== Metabolites in heads of iso31 control Drosophila melanogaster ==

Heads were collected at mid-day from mated, mixed-sex adult flies of the iso31 strain, which serves as the genetic background and control for several short-sleeping mutants. Heads were separated from frozen bodies by sieving and profiled by untargeted liquid chromatography-tandem mass spectrometry. A fly head contains brain, compound eyes, muscle and fat body tissue.

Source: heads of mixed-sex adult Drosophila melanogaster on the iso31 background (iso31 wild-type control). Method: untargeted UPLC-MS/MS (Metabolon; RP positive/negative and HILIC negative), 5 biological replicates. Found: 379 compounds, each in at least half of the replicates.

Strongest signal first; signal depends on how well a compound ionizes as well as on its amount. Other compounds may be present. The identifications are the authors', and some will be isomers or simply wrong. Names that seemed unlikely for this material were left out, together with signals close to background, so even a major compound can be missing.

name	found_in
Oleic acid or Vaccenic acid	5/5
Palmitic acid	5/5
Palmitoleic acid	5/5
Linoleic acid	5/5
Myristic acid	5/5
Glucose	5/5
Stearic acid	5/5
Alanine	5/5
Proline	5/5
Phosphocholine	5/5
FA 18:3	5/5
Arginine	5/5
FA 14:1	5/5
Lauric acid	5/5
2-Oxoglutaric acid	5/5
Glycerophosphocholine	5/5
Glutamic acid	5/5
Maltose	5/5
PC 16:0_18:1	5/5
PE 16:0_18:1	5/5
Choline	5/5
GABA	5/5
PC 16:0_16:1 (tentative)	5/5
Taurine	5/5
beta-Alanine	5/5
PC 18:2_18:2	5/5
Inosine	5/5
Succinic acid	5/5
Glycerophosphoethanolamine	5/5
LPC 16:1 (tentative)	5/5
PC 16:1_16:1 (tentative)	5/5
PC 18:1_18:2 (tentative)	5/5
PE 18:2_18:2 (tentative)	5/5
Isoleucine	5/5
Lysine	5/5
Gluconic acid	5/5
Glutamine	5/5
Pyruvic acid	5/5
PE 18:1_18:2 (tentative)	5/5
Leucine	5/5
LPC 18:1	5/5
Methionine	5/5
Pantothenic acid	5/5
Xanthine	5/5
LPE 18:2 (tentative)	5/5
LPE 18:1	5/5
Nicotinic acid	5/5
Serine	5/5
Maltotriose	5/5
Methionine sulfoxide	5/5
PE 18:0_18:1	5/5
Pyroglutamic acid	5/5
Threonine	5/5
LPC 16:0	5/5
PC 16:0_16:0	5/5
PC 18:0_18:1	5/5
Glucuronic acid	5/5
Lactic acid	5/5
Citrulline	5/5
Carnitine	5/5
Fructose	5/5
Asparagine	5/5
Histidine	5/5
PE 16:1_16:1 (tentative)	5/5
Phenylalanine	5/5
LPE 18:0	5/5
Gulonic acid (tentative)	5/5
Arabitol or Xylitol	5/5
Glycine	5/5
Phosphate	5/5
Pentadecanoic acid	5/5
LPI 18:2 (tentative)	5/5
Ergosterol	5/5
Homoserine	5/5
Arachidic acid	5/5
1-Methylhistidine	5/5
PC 16:0_18:0	5/5
LPC 16:0 (tentative)	5/5
Erythronic acid (tentative)	5/5
LPC 18:2	5/5
LPE 16:0	5/5
Guanosine	5/5
PC 18:2_18:3 (tentative)	5/5
MG 16:0	4/5
Uric acid	5/5
Ribulonic acid or Xylulonic acid (tentative)	5/5
N-Acetylglutamic acid	5/5
CAR 2:0	5/5
Uracil	5/5
15-Methylpalmitic acid	5/5
Cer 14:1;O2/22:0 (tentative)	5/5
PC 14:0_16:0	5/5
Histamine	5/5
3-Hydroxy-3-methylglutaric acid	5/5
Tryptophan	5/5
FA 17:1	5/5
Galactonic acid	5/5
Maltotetraose	5/5
Isomaltose	5/5
Mannitol or Sorbitol	5/5
Glycerol	5/5
Threonic acid	5/5
Heptadecanoic acid	5/5
AMP	5/5
LPS 18:2 (tentative)	5/5
Malonic acid	5/5
myo-Inositol	5/5
Arabonic acid or Xylonic acid	5/5
Malic acid	5/5
Glyceric acid	5/5
MG 14:0	4/5
PC 16:1_18:3 (tentative)	5/5
N-Methylalanine	5/5
13-Methylmyristic acid	5/5
LPG 18:2 (tentative)	5/5
Propionylglutamine	5/5
4-Pyridoxic acid	5/5
Adenine	5/5
Citric acid	5/5
HexCer 14:1;O2/20:0 (tentative)	5/5
PS 18:1_18:1	5/5
Hypoxanthine	5/5
Cer 14:1;O2/20:0 (tentative)	5/5
FA 12:1	5/5
Aconitic acid	5/5
Quinic acid	5/5
gamma-Glu-Ala	5/5
Dodecanedioic acid	5/5
Ribulose or Xylulose	5/5
LPC 18:3 (tentative)	5/5
PI 18:1_18:2 (tentative)	5/5
Uridine	5/5
2-Oxoarginine (tentative)	5/5
3-Ureidopropionic acid	5/5
FA 20:1	5/5
LPC 18:0	5/5
LPS 18:1	5/5
LPG 16:0 (tentative)	5/5
Orotic acid	5/5
LPG 18:1 (tentative)	5/5
N-Acetylaspartic acid	5/5
Ribonic acid	5/5
Allantoin	5/5
Nicotinamide riboside	5/5
4-Hydroxybenzoic acid	5/5
Ornithine	5/5
3-Phosphoglyceric acid	5/5
PE 16:0_18:0 (tentative)	5/5
LPE 18:0 (tentative)	5/5
3-Hydroxymyristic acid	5/5
2-Methylcitric acid	5/5
CAR 16:0	5/5
Sarcosine	5/5
MG 16:1 (tentative)	4/5
Ribitol	5/5
Kynurenic acid	5/5
Valine	5/5
N-Acetylglutamine	5/5
LPI 16:0	5/5
Betaine	5/5
Glycerol 3-phosphate	5/5
Mannose	5/5
2-Hydroxyglutaric acid	5/5
N-Acetylalanine	5/5
NAD+	5/5
MG 18:1	4/5
Sedoheptulose 7-phosphate	5/5
Argininosuccinic acid	5/5
IMP	5/5
CAR 18:1	5/5
LPI 18:1 (tentative)	5/5
Glycerophosphoglycerol	5/5
Adenosine	5/5
NMN	5/5
FA 20:2	5/5
12,13-DiHOME	5/5
3-Aminoisobutyric acid	5/5
Pipecolic acid	5/5
Cysteine	5/5
Nonadecanoic acid	5/5
HexCer 14:1;O2/22:0 (tentative)	5/5
N-Acetylhistamine	5/5
trans-4-Hydroxyproline	5/5
3-Hydroxypropionic acid	5/5
Methylmalonic acid	5/5
3-Methylhistidine	5/5
CAR 20:0 (tentative)	5/5
Ergothioneine	5/5
PE 16:0_16:0 (tentative)	5/5
PI 16:0_18:1 (tentative)	5/5
Kynurenine	5/5
Cer 14:0;O2/22:0 (tentative)	5/5
Spermidine	5/5
CAR 18:0	5/5
PE P-18:0/18:2 (tentative)	5/5
Glycerophosphoinositol (tentative)	5/5
N-Acetylarginine	5/5
Pseudouridine	5/5
Ribose	5/5
13-HODE or 9-HODE	5/5
2',3'-Cyclic UMP	5/5
N6-Carboxymethyllysine	5/5
N-Acetylserine	5/5
3-Hydroxydodecanoic acid	5/5
Imidazoleacetic acid	5/5
GMP	5/5
Biopterin	5/5
Xanthosine	5/5
Methylsuccinic acid	5/5
Gly-Pro	5/5
N-Acetylthreonine	5/5
9,10-DiHOME	5/5
Cystathionine	5/5
DG 30:1 (tentative)	5/5
4-Guanidinobutanoic acid	5/5
PG 16:0_18:1	5/5
MG 18:2	4/5
Stachydrine	5/5
Cer 14:0;O2/20:0 (tentative)	5/5
Acetylglycine	5/5
Fumaric acid	5/5
Trigonelline	5/5
Phosphoenolpyruvic acid	5/5
Ethylmalonic acid	5/5
beta-Sitosterol	5/5
Sedoheptulose	5/5
Mesaconic acid	5/5
N-Acetylglucosamine or N-Acetylgalactosamine	5/5
Glycerophosphoserine (tentative)	5/5
gamma-Glu-Gly	5/5
Cer 14:1;O2/18:0 (tentative)	5/5
gamma-Glu-His	5/5
DG 34:3 (tentative)	5/5
Carotene diol	5/5
Campesterol	5/5
Mevalonic acid	5/5
gamma-Glu-Gln	5/5
3-Hydroxydecanoic acid	5/5
17-Methylstearic acid	5/5
Azelaic acid	5/5
3'-AMP	5/5
Glutaric acid	5/5
DG 16:1_18:1 (tentative)	5/5
PG 16:0_16:1 (tentative)	5/5
Sebacic acid	5/5
PE P-18:0/18:1	5/5
N-Acetyl-beta-alanine	5/5
Propionylglycine	5/5
DG 18:1_18:2	5/5
Pro-Gly	5/5
CAR 18:2 (tentative)	5/5
Deoxycarnitine	5/5
HexCer 14:1;O2/24:0 or HexCer 16:1;O2/22:0 (tentative)	5/5
N-Acetylmethionine	5/5
5-Aminolevulinic acid	5/5
Arachidonic acid	4/5
2-Oxoglutaramic acid (tentative)	5/5
Pantetheine	5/5
DG 14:0_18:1 or DG 16:0_16:1 (tentative)	5/5
Adipic acid	4/5
Dihydrobiopterin	5/5
Gly-Leu	5/5
PI 16:1_16:1 (tentative)	5/5
Pro-Pro	5/5
2,3-Dihydroxyisovaleric acid	5/5
alpha-Tocopherol	5/5
Cytidine 2',3'-cyclic phosphate	5/5
LPS 18:0 (tentative)	5/5
Hexadecanedioic acid	5/5
3-Hydroxyisovaleric acid	5/5
Cytidine	5/5
gamma-Glu-Glu	4/5
4-Acetamidobutanoic acid	5/5
Pyridoxal	5/5
CDP-ethanolamine	5/5
N5-Acetylornithine	5/5
DG 16:0_18:2 (tentative)	5/5
N-Acetylhistidine	5/5
Pro-Ala	5/5
Thiamine monophosphate	5/5
Erythritol	5/5
ADMA or SDMA	5/5
LPE P-18:0 (tentative)	5/5
Gly-Gly	5/5
Galactitol	3/5
N-Acetylmethionine sulfoxide	5/5
LPI 18:0	5/5
GDP	5/5
Xanthosine 5'-monophosphate	5/5
Imidazolelactic acid	5/5
Lanthionine	5/5
SPB 16:1;O2 (tentative)	5/5
Pro-Gln	5/5
2'-CMP or 3'-CMP	5/5
5-Aminovaleric acid betaine	4/5
PE P-16:0/18:1 (tentative)	5/5
N-Acetyltaurine	5/5
gamma-Glu-Leu	5/5
2-Hydroxy-3-methylbutyric acid	5/5
Ser-Thr	5/5
PC 18:0_18:0	5/5
3-Methyl-2-oxobutanoic acid	5/5
Thioproline	5/5
Sepiapterin	4/5
N6,N6,N6-Trimethyllysine	5/5
Suberic acid	4/5
DG 16:1_18:2 (tentative)	5/5
Pro-Leu	5/5
DG 16:0_18:1 (tentative)	5/5
Pro-Thr	5/5
Xanthurenic acid	5/5
gamma-Glu-Thr	5/5
CMP	5/5
Nicotinic acid adenine dinucleotide	5/5
Tyrosine	5/5
LPS 16:0 (tentative)	3/5
Glu-Glu	5/5
N-Acetylasparagine	5/5
Ala-Glu	5/5
5'-Methylthioadenosine	5/5
Pro-Val	5/5
N-Formylmethionine	5/5
Cys-Gly	3/5
LPG 18:0	4/5
Succinyladenosine	5/5
Ala-Ala	5/5
ADP	5/5
Pyroglutamylleucine (tentative)	5/5
S-Adenosylhomocysteine	5/5
Gly-Val	5/5
Thiamine	5/5
Cystine	5/5
Saccharopine	5/5
Dehydroascorbic acid	5/5
Biotin	5/5
Glu-Pro (tentative)	5/5
N1-Acetylspermidine or N8-Acetylspermidine	5/5
Isoxanthopterin	5/5
2',3'-Cyclic GMP	5/5
Sphinganine	4/5
Gln-Glu	5/5
Methyl phosphate	5/5
N-Acetylserotonin	5/5
Glu-Ala	5/5
Cysteinesulfinic acid	5/5
Val-Pro	5/5
Ascorbic acid	5/5
3-Hydroxyisobutyric acid	3/5
CAR 16:1 (tentative)	4/5
6-Phosphogluconic acid	5/5
Pterin	5/5
gamma-Glu-Ile (tentative)	5/5
gamma-Glu-Val	5/5
N-Acetylglucosamine 6-phosphate	4/5
N-Acetylglucosaminylasparagine	5/5
gamma-Glu-Cys	5/5
Ala-Pro	3/5
Leu-Pro	4/5
N-Oleoyl taurine	4/5
FAD	5/5
Deoxyinosine	5/5
Gly-Phe	5/5
gamma-Glu-Lys	4/5
gamma-Glu-Met	5/5
N-Acetylleucine	3/5
Ser-Pro	5/5
Hexose diphosphate	5/5
Linoleoyl ethanolamide	4/5
Dihydroxyacetone phosphate	3/5
CAR 20:1 (tentative)	3/5
Ile-Glu	4/5
Riboflavin	5/5
Levodopa	4/5
Putrescine	3/5
Val-Asp	4/5
CAR 17:0 (tentative)	3/5
N-Acetylisoputreanine (tentative)	3/5
Phe-Glu	3/5
2'-O-Methyluridine	3/5

Free fatty acids, glucose, alanine, proline and phosphocholine are among the strongest signals. Sterols such as ergosterol, campesterol and beta-sitosterol, and plant compounds such as quinic acid and trigonelline, most likely come from the yeast- and plant-based fly food, because insects cannot make sterols themselves.